Negative-mode metabolites in blood serum of dairy goats under normal conditions

Blood serum from dairy goats kept without heat stress was profiled by untargeted reversed-phase LC-MS in negative ion mode. These animals served as controls in a study of heat stress and melatonin supplementation. Annotations come from spectral library matching, so individual names are tentative.

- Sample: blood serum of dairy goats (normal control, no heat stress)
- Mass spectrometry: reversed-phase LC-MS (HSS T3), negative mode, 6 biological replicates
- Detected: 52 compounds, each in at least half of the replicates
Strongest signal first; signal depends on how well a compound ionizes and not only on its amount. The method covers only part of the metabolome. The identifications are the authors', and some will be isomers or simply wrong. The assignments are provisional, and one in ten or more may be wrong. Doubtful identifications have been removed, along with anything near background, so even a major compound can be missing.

1. p-Cresol sulfate
2. LPC 18:2
3. Hippuric acid
4. 3-Hydroxybutyric acid
5. Citric acid
6. 2-Hydroxyisobutyric acid
7. LPE 18:2
8. 3-Methylcatechol 2-sulfate
9. Indoxyl sulfate
10. Azelaic acid
11. Allantoin
12. Threonic acid
13. LPE 18:1
14. 2-Oxoglutaric acid
15. Glycocholic acid
16. Succinic acid
17. cis-Aconitic acid
18. Glutamic acid
19. Dodecanedioic acid
20. 3-Hydroxyproline
21. N-Acetylornithine
22. Ethylmalonic acid
23. 2-Methyl-3-hydroxybutyric acid
24. Pseudouridine
25. S1P d18:1
26. 3-Hydroxy-3-methylglutaric acid
27. Suberic acid
28. 9,10-DiHOME
29. Isobutyrylglycine
30. LPC 18:3
31. Isovalerylglycine
32. 4-Vinylphenol sulfate
33. Tyrosine
34. Methylmalonic acid
35. Pimelic acid
36. Uric acid
37. 3-Hydroxydodecanoic acid
38. p-Cresol glucuronide
39. Deoxyinosine
40. Pantothenic acid
41. Glutaric acid
42. LPE 18:3
43. Benzoic acid
44. 4-Hydroxyhippuric acid
45. 6-Oxopiperidine-2-carboxylic acid
46. Bilirubin
47. Chenodeoxycholic acid
48. 3-Methylcrotonylglycine
49. Phenylacetylglutamine
50. 3-(3-Hydroxyphenyl)propanoic acid
51. N-Acetylleucine
52. Aspartic acid

Conjugates of gut-microbial aromatic metabolism rank near the top, including p-cresol sulfate, hippuric acid and indoxyl sulfate. 3-Hydroxybutyric acid is also prominent, consistent with ruminant ketone-body metabolism, in which the gut wall converts rumen butyrate.